**Polar metabolites detected in liver of aged mice by positive-ion LC-MS/MS**

This survey covers the water-soluble fraction of Bligh and Dyer extracts from livers of 18-month-old mice, some with hepatocyte-specific deletion of Cdk1 and some wild-type, all on a standard diet. Cdk1 is the kinase that triggers mitosis, and removing it from liver leads to fatty liver. Extracts were separated by reverse-phase chromatography and measured by tandem mass spectrometry in positive ion mode. Compounds were named only when both precursor mass and fragmentation spectrum matched a reference library with consistent retention time.

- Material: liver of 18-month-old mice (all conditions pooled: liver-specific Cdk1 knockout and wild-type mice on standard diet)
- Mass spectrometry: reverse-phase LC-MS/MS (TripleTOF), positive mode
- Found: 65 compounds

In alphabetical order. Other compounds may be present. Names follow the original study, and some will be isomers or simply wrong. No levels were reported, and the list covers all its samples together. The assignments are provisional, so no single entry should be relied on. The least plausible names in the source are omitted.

- 1-Methyladenosine
- 3-Phosphoglyceric acid
- 5'-Methylthioadenosine
- 5-Hydroxytryptophan
- 6-Phosphogluconic acid
- Adenine
- Adenosine
- ADP
- ADP-ribose
- Alanine
- AMP
- Anserine
- Arginine
- Asparagine
- Aspartic acid
- Biotin
- CAR 12:0
- CAR 2:0
- Carnosine
- CDP-choline
- Choline
- Corticosterone
- Creatine
- Cytidine
- Cytidine 2',3'-cyclic phosphate
- Dimethylarginine
- dTMP
- Fructose 6-phosphate
- Glucose
- Glucose 6-phosphate
- Glutamic acid
- Glutamine
- GMP
- Guanosine
- Histamine
- Histidine
- Homocysteine
- Hydroxyproline
- Hypoxanthine
- Inosine
- Isoleucine
- Kynurenine
- Lysine
- Methionine
- NAD+
- Nicotinamide
- Ophthalmic acid
- Pantothenic acid
- Phenylalanine
- Phosphocholine
- Riboflavin
- S-Adenosylhomocysteine
- Serine
- Serotonin
- Sphinganine
- Threonine
- Thymidine
- Tryptophan
- Tyrosine
- UDP-glucose
- UDP-glucuronic acid
- UDP-N-acetylglucosamine
- UMP
- Uridine
- Xanthine

Besides amino acids, nucleotides and sugar phosphates, the names include choline-pathway compounds (choline, phosphocholine, CDP-choline) and acylcarnitines (CAR 2:0 and CAR 12:0). Serotonin and histamine, listed here, are largely carried by blood and mast cells in tissue. No amounts were reported, and the list pools knockout and wild-type livers.